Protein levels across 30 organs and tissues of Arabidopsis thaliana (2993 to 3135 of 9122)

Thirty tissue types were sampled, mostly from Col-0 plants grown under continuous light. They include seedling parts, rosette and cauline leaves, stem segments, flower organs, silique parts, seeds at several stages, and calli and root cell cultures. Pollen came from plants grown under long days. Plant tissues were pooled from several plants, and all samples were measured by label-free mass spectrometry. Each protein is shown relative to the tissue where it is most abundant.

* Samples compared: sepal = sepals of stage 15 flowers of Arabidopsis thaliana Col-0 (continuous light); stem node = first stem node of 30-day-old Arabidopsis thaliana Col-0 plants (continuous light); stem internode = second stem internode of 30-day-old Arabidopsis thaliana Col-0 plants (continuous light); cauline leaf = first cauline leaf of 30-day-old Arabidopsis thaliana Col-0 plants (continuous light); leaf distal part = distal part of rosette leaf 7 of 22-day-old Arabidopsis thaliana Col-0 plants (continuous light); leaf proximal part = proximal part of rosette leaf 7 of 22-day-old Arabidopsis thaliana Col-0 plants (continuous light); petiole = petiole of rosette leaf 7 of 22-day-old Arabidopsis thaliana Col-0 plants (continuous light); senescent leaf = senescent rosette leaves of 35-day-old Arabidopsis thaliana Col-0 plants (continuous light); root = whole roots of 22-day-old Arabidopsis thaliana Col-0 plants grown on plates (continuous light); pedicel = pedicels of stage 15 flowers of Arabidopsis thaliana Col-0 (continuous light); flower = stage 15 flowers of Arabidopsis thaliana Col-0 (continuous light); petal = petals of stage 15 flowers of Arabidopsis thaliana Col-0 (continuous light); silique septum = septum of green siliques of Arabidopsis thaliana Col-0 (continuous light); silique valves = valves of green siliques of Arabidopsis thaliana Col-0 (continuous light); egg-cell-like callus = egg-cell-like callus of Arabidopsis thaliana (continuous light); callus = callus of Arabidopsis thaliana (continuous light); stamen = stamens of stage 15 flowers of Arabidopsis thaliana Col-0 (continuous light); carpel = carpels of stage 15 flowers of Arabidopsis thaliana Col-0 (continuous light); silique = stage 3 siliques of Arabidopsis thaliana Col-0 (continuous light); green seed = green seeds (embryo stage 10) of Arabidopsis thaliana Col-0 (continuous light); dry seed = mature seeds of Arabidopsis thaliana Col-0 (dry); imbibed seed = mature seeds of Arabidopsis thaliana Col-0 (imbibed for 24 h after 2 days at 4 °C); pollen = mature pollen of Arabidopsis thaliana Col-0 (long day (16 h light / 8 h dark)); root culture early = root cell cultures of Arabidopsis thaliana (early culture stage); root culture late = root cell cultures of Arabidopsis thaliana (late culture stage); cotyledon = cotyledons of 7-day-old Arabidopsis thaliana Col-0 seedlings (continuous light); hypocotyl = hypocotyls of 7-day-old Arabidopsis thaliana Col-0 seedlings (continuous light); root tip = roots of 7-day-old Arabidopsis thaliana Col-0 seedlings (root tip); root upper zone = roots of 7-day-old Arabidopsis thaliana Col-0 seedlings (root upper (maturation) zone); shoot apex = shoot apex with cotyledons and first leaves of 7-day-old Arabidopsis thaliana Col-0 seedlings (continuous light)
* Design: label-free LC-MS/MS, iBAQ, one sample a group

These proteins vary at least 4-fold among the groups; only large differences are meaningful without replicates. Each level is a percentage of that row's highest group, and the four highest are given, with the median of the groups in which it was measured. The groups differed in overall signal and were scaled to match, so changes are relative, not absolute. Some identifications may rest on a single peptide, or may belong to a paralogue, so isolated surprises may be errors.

Insulin-degrading enzyme-like 1, peroxisomal (PXM16): pollen (100), leaf proximal part (55), cotyledon (50), silique valves (49), median of 30 (38); Peptidyl-prolyl cis-trans isomerase CYP26-2, chloroplastic (CYP26-2): cotyledon (100), cauline leaf (67), leaf distal part (65), leaf proximal part (64), median of 29 (21); CYP706A6: cotyledon (100), shoot apex (46), leaf proximal part (44), senescent leaf (29), median of 29 (5); AT3G11950: pollen (100), stamen (17), petal (4), flower (4), median of 30 (1); Glutathione S-transferase U16 (GSTU16): dry seed (100), imbibed seed (77), sepal (40), cauline leaf (34), median of 29 (13); NAD(P)H-quinone oxidoreductase subunit J, chloroplastic (ndhJ): cotyledon (100), leaf proximal part (74), cauline leaf (74), leaf distal part (65), median of 27 (6); UDP-glycosyltransferase 91A1 (UGT91A1): dry seed (100), green seed (14), root (9), root upper zone (7), median of 26 (<1); ATPase 2, plasma membrane-type (AHA2): root upper zone (100), root (84), root tip (63), pollen (49), median of 30 (18); Eukaryotic translation initiation factor 4E-1 (EIF4E1): pollen (100), root culture early (41), egg-cell-like callus (40), carpel (36), median of 30 (18); PLASMODESMATA CALLOSE-BINDING PROTEIN 2 (PDCB2): carpel (100), silique (68), flower (60), shoot apex (35), median of 22 (5); Selenium-binding protein 1 (SBP1): silique valves (100), cotyledon (95), hypocotyl (88), green seed (84), median of 30 (65); AT1G14130: silique septum (100), silique valves (81), root culture late (28), green seed (20), median of 30 (3); Actin-12 (ACT12): pollen (100), stamen (15), flower (4), petal (2), median of 18 (<1); Uncharacterized protein At5g40450 (At5g40450): cotyledon (100), petiole (53), cauline leaf (51), stem node (51), median of 30 (25); DJ-1 protein homolog E (DJ1E): callus (100), root upper zone (95), silique septum (80), root (59), median of 30 (13); AT5G05480: imbibed seed (100), dry seed (68), green seed (42), senescent leaf (38), median of 30 (9); Tropinone reductase homolog At1g07440 (At1g07440): silique valves (100), leaf proximal part (87), sepal (84), silique septum (83), median of 29 (27); Receptor-like kinase TMK3 (TMK3): dry seed (100), imbibed seed (36), egg-cell-like callus (33), green seed (25), median of 30 (7); DUF7725 domain-containing protein (At5g53620): root culture early (100), root culture late (53), egg-cell-like callus (44), shoot apex (30), median of 30 (16); Alpha-hydroxynitrile lyase (HNL): senescent leaf (100), sepal (77), silique valves (74), silique septum (58), median of 30 (12).
Adenine phosphoribosyltransferase 1, chloroplastic (APT1): senescent leaf (100), cotyledon (98), petiole (96), stem internode (88), median of 30 (51); Glutathione S-transferase U24 (GSTU24): root tip (100), callus (66), root culture early (48), root culture late (35), median of 28 (2); Alpha-soluble NSF attachment protein 2 (ASNAP2): pollen (100), pedicel (67), silique valves (64), stem node (61), median of 30 (30); Glutathione S-transferase U27 (GSTU27): cauline leaf (100), cotyledon (83), sepal (58), leaf distal part (50), median of 29 (20); Nuclear transcription factor Y subunit B-2 (NFYB2): leaf proximal part (100), stem internode (55), pedicel (40), senescent leaf (37), median of 29 (12); Vacuolar protein sorting-associated protein 26B (VPS26B): imbibed seed (100), dry seed (82), green seed (54), pollen (52), median of 30 (29); Glycerol-3-phosphate 2-O-acyltransferase 4 (GPAT4): pedicel (100), cotyledon (74), petal (62), shoot apex (55), median of 30 (16); Thioredoxin-like protein HCF164, chloroplastic (HCF164): cauline leaf (100), cotyledon (86), silique valves (71), leaf distal part (59), median of 30 (15); Putative cysteine-rich receptor-like protein kinase 9 (CRK9): senescent leaf (100), cauline leaf (88), leaf distal part (44), leaf proximal part (42), median of 20 (3); Galactinol synthase 2 (GOLS2): dry seed (100), imbibed seed (98), senescent leaf (12), cauline leaf (7), median of 27 (<1); Cystathionine beta-lyase, chloroplastic (At3g57050): silique septum (100), hypocotyl (86), leaf proximal part (83), cauline leaf (74), median of 30 (41); Small COPII coat GTPase SAR1B (SAR1B): pollen (100), imbibed seed (77), petiole (62), root tip (61), median of 30 (31); Glycerophosphodiester phosphodiesterase GDPDL5 (GDPDL5): silique (100), carpel (75), green seed (39), flower (33), median of 28 (<1); T23K8.6 (At1g65150): egg-cell-like callus (100), carpel (74), silique (51), root culture early (36), median of 30 (3); NEDD8-activating enzyme E1 catalytic subunit (ECR1): egg-cell-like callus (100), root culture late (81), root culture early (76), callus (53), median of 30 (31); GEM-like protein 1 (FIP1): dry seed (100), pollen (93), imbibed seed (87), stem node (65), median of 30 (31); Fes1A (At3g09350): dry seed (100), imbibed seed (61), egg-cell-like callus (61), silique septum (17), median of 30 (6); Methylesterase 9 (MES9): silique valves (100), hypocotyl (27), silique septum (26), root upper zone (16), median of 26 (2); AT5g13210/T31B5_30 (At5g13210): root culture early (100), egg-cell-like callus (40), root culture late (35), callus (16), median of 28 (<1); Glutamyl-tRNA reductase-binding protein, chloroplastic (GLUTRBP): cotyledon (100), shoot apex (86), leaf distal part (69), leaf proximal part (50), median of 29 (10).
Phosphorylase superfamily protein (At4g28940): root upper zone (100), root (95), root tip (23), pollen (7), median of 30 (<1); Mitochondrial import inner membrane translocase subunit TIM8 (TIM8): pollen (100), root culture early (61), imbibed seed (50), silique (45), median of 30 (25); Translation factor GUF1 homolog, chloroplastic (At5g08650): cotyledon (100), leaf proximal part (79), leaf distal part (76), shoot apex (59), median of 30 (4); Thaumatin-like protein (At1g18250): root culture early (100), root culture late (72), carpel (54), callus (35), median of 28 (7); Steroid 5-alpha reductase C-terminal domain-containing protein (At1g73650): silique septum (100), senescent leaf (35), egg-cell-like callus (29), stem node (27), median of 30 (7); DNA damage-binding protein 1a (DDB1A): imbibed seed (100), dry seed (68), callus (68), egg-cell-like callus (47), median of 30 (28); Glucan endo-1,3-beta-glucosidase 5 (At4g31140): silique septum (100), silique valves (89), stem internode (83), stem node (80), median of 30 (20); Cytochrome c1 2, heme protein, mitochondrial (CYC1-2): pollen (100), dry seed (88), cauline leaf (50), sepal (40), median of 30 (25); MA3 DOMAIN-CONTAINING TRANSLATION REGULATORY FACTOR 2 (MRF2): pollen (100), stamen (19), flower (7), leaf distal part (7), median of 30 (3); Apyrase 1 (APY1): pollen (100), stamen (24), root tip (14), green seed (12), median of 30 (7); Peptidyl-prolyl cis-trans isomerase CYP18-2 (CYP18-2): green seed (100), egg-cell-like callus (96), imbibed seed (92), root culture late (84), median of 30 (55); Guanine nucleotide-binding protein-like NSN1 (NSN1): root culture early (100), root culture late (64), root tip (50), root upper zone (38), median of 30 (7); Histidinol dehydrogenase, chloroplastic (HISN8): cotyledon (100), leaf distal part (88), cauline leaf (80), leaf proximal part (80), median of 30 (34); Serine carboxypeptidase-like 11 (SCPL11): silique valves (100), sepal (70), petal (63), stem internode (47), median of 30 (18); Putative ankyrin (At2g03430): root culture early (100), root culture late (73), egg-cell-like callus (18), imbibed seed (7), median of 30 (3); Protodermal factor 1 (PDF1): green seed (100), dry seed (73), imbibed seed (61), carpel (53), median of 27 (2); Transmembrane protein (At5g36100): dry seed (100), imbibed seed (78), green seed (6), silique (1), median of 26 (<1); Inorganic pyrophosphatase 2 (At1g17710): egg-cell-like callus (100), shoot apex (6), silique (5), pollen (4), median of 21 (<1); Eukaryotic translation initiation factor isoform 4E (EIF(ISO)4E): pollen (100), leaf distal part (60), petiole (55), root tip (50), median of 30 (25); UDP-arabinopyranose mutase 3 (RGP3): green seed (100), imbibed seed (90), dry seed (85), hypocotyl (1), median of 22 (<1).
Probable nucleoredoxin 1 (At1g60420): silique septum (100), leaf proximal part (76), senescent leaf (75), green seed (73), median of 30 (49); WAS/WASL-interacting family protein (At1g55160): root culture late (100), root culture early (91), imbibed seed (73), pollen (71), median of 30 (32); UDP-glucose 4-epimerase 5 (UGE5): silique valves (100), imbibed seed (79), dry seed (75), silique septum (51), median of 30 (7); Berberine bridge enzyme-like 8 (At1g30700): imbibed seed (100), root upper zone (88), dry seed (80), root (67), median of 30 (2); PQ-loop repeat family protein / transmembrane family protein (At2g41050): leaf proximal part (100), cauline leaf (89), silique septum (24), petiole (22), median of 22 (<1); Inositol hexakisphosphate and diphosphoinositol-pentakisphosphate kinase VIP2 (VIP2): pollen (100), stamen (22), sepal (16), cotyledon (14), median of 30 (7); ABC transporter I family member 21 (ABCI21): pollen (100), root tip (69), root upper zone (51), stamen (33), median of 30 (3); Ubiquitin receptor RAD23c (RAD23C): dry seed (100), leaf distal part (94), cotyledon (93), root (66), median of 30 (53); S-protein homolog 23 (SPH23): pollen (100), stamen (17), flower (4), petal (2), median of 8 (<1); Subtilisin-like protease SBT1.6 (SBT1.6): carpel (100), senescent leaf (98), silique septum (92), pollen (88), median of 30 (31); UDP-D-apiose/UDP-D-xylose synthase 1 (AXS1): pollen (100), petiole (35), petal (34), stamen (33), median of 30 (19); Monocopper oxidase-like protein SKS2 (SKS2): egg-cell-like callus (100), green seed (87), root culture late (63), imbibed seed (43), median of 29 (<1); Protein SAR DEFICIENT 4 (SARD4): cauline leaf (100), senescent leaf (71), sepal (69), leaf proximal part (47), median of 30 (10); Ras-related protein RABD1 (RABD1): imbibed seed (100), dry seed (47), root culture late (30), egg-cell-like callus (28), median of 30 (10); Endoglucanase 9 (CEL3): egg-cell-like callus (100), callus (35), stem node (6), root culture late (4), median of 30 (<1); Probable beta-D-xylosidase 5 (BXL5): sepal (100), silique valves (68), silique septum (38), petal (34), median of 29 (2); AT4g12340/T4C9_180 (At4g12340): pollen (100), dry seed (41), silique septum (40), carpel (36), median of 30 (21); Cyclase-like protein 2 (CYCLASE2): green seed (100), silique septum (94), pollen (90), silique valves (65), median of 30 (23); Protein trichome birefringence-like 1 (TBL1): dry seed (100), imbibed seed (75), green seed (27), cotyledon (1), median of 28 (<1); Probable protein phosphatase 2C 54 (At4g11040): imbibed seed (100), dry seed (99), green seed (5), root (4), median of 26 (<1).
Signal peptidase complex subunit 2 (At4g04200): pollen (100), green seed (41), imbibed seed (34), stamen (28), median of 30 (16); Acyl-CoA-binding domain-containing protein (At5g04420): pollen (100), cotyledon (65), shoot apex (62), cauline leaf (61), median of 30 (28); Laccase-7 (LAC7): root (100), root upper zone (94), hypocotyl (39), root tip (36), median of 25 (<1); SEC12-like protein 2 (STL2P): pollen (100), imbibed seed (72), green seed (71), dry seed (59), median of 30 (32); SufE-like protein 1, chloroplastic/mitochondrial (SUFE1): cotyledon (100), leaf proximal part (95), cauline leaf (73), shoot apex (65), median of 30 (29); HMG-Y-related protein A (HMGA): carpel (100), silique (55), flower (44), egg-cell-like callus (37), median of 29 (5); Mannosylglycoprotein endo-beta-mannosidase (EBM): imbibed seed (100), dry seed (100), silique valves (72), senescent leaf (71), median of 30 (21); Ras-related protein RABE1a (RABE1A): pollen (100), root culture early (23), stamen (22), stem internode (21), median of 30 (10); Protein-L-isoaspartate O-methyltransferase 1 (PIMT1): imbibed seed (100), green seed (88), dry seed (82), pollen (38), median of 30 (15); FACT complex subunit SSRP1 (SSRP1): root culture late (100), root culture early (94), callus (44), egg-cell-like callus (38), median of 30 (15); (thale cress) hypothetical protein (At5g57910): imbibed seed (100), silique septum (3), egg-cell-like callus (2), dry seed (1), median of 18 (<1); GDSL esterase/lipase At1g58430 (At1g58430): sepal (100), petal (98), stamen (32), flower (29), median of 26 (<1); Alcohol dehydrogenase-like 2 (At1g22440): root upper zone (100), root (90), root tip (57), callus (38), median of 29 (1); Protein MEMO1 (At2g25280): green seed (100), imbibed seed (94), dry seed (89), pollen (60), median of 30 (31); Probable carboxylesterase 9 (CXE9): pollen (100), stamen (19), flower (4), petal (3), median of 21 (<1); Hsp70-Hsp90 organizing protein 3 (HOP3): dry seed (100), imbibed seed (95), root culture early (33), silique valves (21), median of 30 (3); Fringe-like protein (At4g00295): dry seed (100), imbibed seed (56), pollen (8), green seed (8), median of 22 (<1); FAD/NAD(P)-binding oxidoreductase family protein (At3g44190): root tip (100), root upper zone (76), root (42), dry seed (22), median of 30 (7); GEM-like protein 5 (At5g13200): senescent leaf (100), leaf proximal part (57), stem node (47), imbibed seed (44), median of 30 (9); S-protein homolog 5 (SPH5): green seed (100), silique (55), imbibed seed (52), silique septum (46), median of 23 (<1).
Ubiquitin-activating enzyme E1 2 (UBA2): egg-cell-like callus (100), root culture early (41), callus (37), root culture late (35), median of 30 (16); Bifunctional aspartate aminotransferase and glutamate/aspartate-prephenate aminotransferase (PAT): root culture late (100), stem internode (82), stem node (78), root upper zone (66), median of 30 (37); Probable hexokinase-like 2 protein (At4g37840): pollen (100), stamen (14), flower (3), petal (1), median of 26 (<1); NAD(P)-binding Rossmann-fold superfamily protein (At5g15910): egg-cell-like callus (100), pollen (93), leaf proximal part (52), senescent leaf (48), median of 30 (26); Protein NETWORKED 2A (NET2A): pollen (100), stamen (11), shoot apex (5), flower (2), median of 25 (<1); Glucosamine 6-phosphate N-acetyltransferase (GNA1): pollen (100), stamen (22), petiole (18), stem internode (14), median of 30 (8); Galacturonosyltransferase 8 (GAUT8): pollen (100), pedicel (24), stamen (19), petiole (18), median of 30 (8); Mitochondrial outer membrane import complex protein METAXIN (MTX1): pollen (100), egg-cell-like callus (55), root culture late (48), callus (47), median of 30 (25); Ornithine aminotransferase, mitochondrial (DELTA-OAT): silique septum (100), silique valves (93), senescent leaf (83), sepal (73), median of 30 (17); CBS domain-containing protein CBSX2, chloroplastic (CBSX2): cauline leaf (100), cotyledon (92), silique septum (79), leaf proximal part (71), median of 30 (21); Cold shock protein 1 (CSP1): root culture early (100), callus (84), egg-cell-like callus (71), cotyledon (47), median of 30 (19); ATP-dependent zinc metalloprotease FTSH 8, chloroplastic (FTSH8): cauline leaf (100), senescent leaf (90), silique valves (86), green seed (84), median of 30 (27); U2 small nuclear ribonucleoprotein A' (U2A'): root culture late (100), egg-cell-like callus (91), root culture early (90), dry seed (66), median of 30 (26); Protein yippee-like At4g27740 (At4g27740): cauline leaf (100), senescent leaf (84), leaf proximal part (34), callus (28), median of 29 (5); Ribosomal RNA small subunit methyltransferase G (At2g45990): cauline leaf (100), senescent leaf (87), cotyledon (72), leaf distal part (66), median of 30 (28); (thale cress) hypothetical protein (At1g03030): dry seed (100), imbibed seed (67), pollen (29), senescent leaf (19), median of 30 (7); Ureidoglycolate hydrolase (At2g35810): petiole (100), root culture late (95), root culture early (94), cauline leaf (90), median of 30 (41); Pyruvate kinase (At3g52990): pollen (100), root (57), silique septum (57), imbibed seed (53), median of 30 (31); Ribose-phosphate pyrophosphokinase 5, chloroplastic (PRS5): root culture late (100), egg-cell-like callus (81), root culture early (62), callus (60), median of 30 (28); Succinate dehydrogenase [ubiquinone] iron-sulfur subunit 3, mitochondrial (SDH2-3): dry seed (100), imbibed seed (69), green seed (28), leaf proximal part (6), median of 30 (1).
Expansin-A8 (EXPA8): petal (100), stamen (99), pedicel (20), cotyledon (15), median of 22 (3); Protein HLB1 (HLB1): pollen (100), stem internode (45), leaf proximal part (41), green seed (34), median of 30 (26); Thylakoid lumenal 15.0 kDa protein 2, chloroplastic (At5g52970): leaf proximal part (100), cauline leaf (91), leaf distal part (88), cotyledon (81), median of 30 (10); Protein-tyrosine-phosphatase PTP1 (PTP1): egg-cell-like callus (100), leaf proximal part (100), pollen (99), stem node (90), median of 30 (63); Histone acetyltransferase type B catalytic subunit (HAG2): root culture late (100), root culture early (63), egg-cell-like callus (60), callus (57), median of 30 (22); Glutathione S-transferase U8 (GSTU8): root (100), root upper zone (72), root tip (71), hypocotyl (15), median of 20 (<1); Omega-6 fatty acid desaturase, chloroplastic (FAD6): cotyledon (100), shoot apex (89), leaf distal part (44), petiole (24), median of 30 (7); Vacuolar-sorting receptor 2 (VSR2): pollen (100), stamen (15), silique (11), root tip (8), median of 24 (<1); Abscisic acid receptor PYR1 (PYR1): silique valves (100), stem internode (98), stem node (91), hypocotyl (89), median of 30 (52); Uncharacterized protein (At2g42310): pollen (100), stamen (30), petal (21), silique septum (20), median of 30 (7); Ubiquitin C-terminal hydrolase 12 (UBP12): pollen (100), stem internode (42), petiole (42), cotyledon (42), median of 30 (30); Stress-induced protein KIN2-like (At3g02480): dry seed (100), imbibed seed (97), green seed (47), pollen (37), median of 17 (<1); AT3g62110 (At3g62110): stem node (100), stem internode (81), silique valves (70), petiole (52), median of 30 (17); Protein FATTY ACID EXPORT 3, chloroplastic (FAX3): leaf distal part (100), cotyledon (99), dry seed (92), green seed (86), median of 30 (47); Cysteine-rich repeat secretory protein 55 (CRRSP55): senescent leaf (100), cauline leaf (63), egg-cell-like callus (61), leaf proximal part (59), median of 30 (9); Protein C2-DOMAIN ABA-RELATED 8 (CAR8): pollen (100), egg-cell-like callus (31), senescent leaf (30), stamen (26), median of 30 (8); Large ribosomal subunit protein bL28m (At4g31460): stem node (100), root tip (22), root upper zone (19), root (13), median of 29 (5); Phytochrome-associated serine/threonine-protein phosphatase 3 (FYPP3): pollen (100), egg-cell-like callus (85), petal (62), sepal (60), median of 30 (46); Chaperone protein ClpD, chloroplastic (CLPD): sepal (100), cauline leaf (64), silique valves (55), senescent leaf (53), median of 30 (8); Brefeldin A-inhibited guanine nucleotide-exchange protein 5 (BIG5): pollen (100), stem internode (37), stem node (33), silique septum (33), median of 30 (28).
Protein REDUCED CHLOROPLAST COVERAGE 1 (REC1): cotyledon (100), shoot apex (96), leaf distal part (70), leaf proximal part (51), median of 30 (5); V-type proton ATPase subunit B2 (VHA-B2): silique valves (100), pollen (79), stamen (75), petiole (63), median of 30 (34); Jacalin-related lectin 46 (JAL46): callus (100), root culture late (6), shoot apex (4), pollen (3), median of 28 (<1).